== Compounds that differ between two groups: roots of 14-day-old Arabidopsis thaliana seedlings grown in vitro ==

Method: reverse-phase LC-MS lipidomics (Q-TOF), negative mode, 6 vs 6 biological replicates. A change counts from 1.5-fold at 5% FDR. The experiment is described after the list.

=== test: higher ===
molecule,factor,consistent_replicates,q
PG 16:0_18:1,4.3×,6/6,0.01
PE 18:0_18:2,3.7×,6/6,2e-05
PE 18:0_18:3,2.7×,6/6,9e-05
PE 16:0_18:2,2.3×,6/6,7e-06
PG 16:0_18:3,2.1×,6/6,0.03
PE 16:0_18:3,2×,6/6,7e-06
PE 18:2_18:2,1.9×,6/6,7e-06
PE 18:2_18:3,1.8×,6/6,7e-06
PE 18:3_18:3,1.6×,6/6,8e-06
PC 16:0_18:1,1.5×,6/6,0.01

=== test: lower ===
name,factor,consistent_replicates,q
Tetracosyl p-coumarate,2.3×,6/6,7e-06
Tetracosyl caffeate,1.7×,6/6,7e-06

The two groups: tunicamycin (100 ng/ml) vs DMSO, wild type. Wild-type Col-0 seedlings were grown for 14 days on medium with 100 ng/ml tunicamycin or with DMSO alone. Tunicamycin inhibits N-linked glycosylation in the endoplasmic reticulum, causing misfolded proteins to build up and activating the unfolded protein response, in which the ER-membrane kinase and ribonuclease IRE1 is a central sensor. Root lipids were profiled by reverse-phase LC-MS in negative-ion mode.

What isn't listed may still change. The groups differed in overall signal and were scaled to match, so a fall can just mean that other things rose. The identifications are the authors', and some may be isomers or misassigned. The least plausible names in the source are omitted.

Most of the increases are in phosphatidylethanolamines and phosphatidylglycerols, with the largest rises in species carrying a saturated 16:0 or 18:0 chain, such as PG 16:0_18:1 and PE 18:0_18:2. Chronic ER stress is known to be accompanied by expansion of ER membranes, which needs phospholipid synthesis. The two decreases are long-chain alkyl hydroxycinnamates associated with root waxes.